== Wild-type Ailsa Craig tomato fruit at 54 versus 40 days after anthesis ==

Wild-type Ailsa Craig tomato fruit were sampled at 40 days after flowering, before the colour change that marks the breaker stage. They were sampled again at 54 days, after ripening had begun. Polar extracts were profiled by reversed-phase LC-MS/MS in negative ion mode.

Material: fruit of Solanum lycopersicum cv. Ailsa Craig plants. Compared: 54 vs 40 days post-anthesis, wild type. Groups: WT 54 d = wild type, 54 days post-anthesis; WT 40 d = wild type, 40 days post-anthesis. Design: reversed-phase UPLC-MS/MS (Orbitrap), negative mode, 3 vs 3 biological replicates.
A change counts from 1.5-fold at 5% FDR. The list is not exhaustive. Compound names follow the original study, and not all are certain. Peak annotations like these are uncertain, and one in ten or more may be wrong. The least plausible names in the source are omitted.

Of 24 compounds tested, 2 were higher and none lower in “WT 54 d” than in “WT 40 d”.

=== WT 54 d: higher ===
Adenosine: 8.1-fold; Glutamic acid: 5.5-fold.

Glutamate, the free amino acid that accumulates during tomato ripening, rises across this interval, and so does adenosine. The change begins at 47–48 days, just before breaker, and reaches its full size by 51 days, which fits a developmental shift.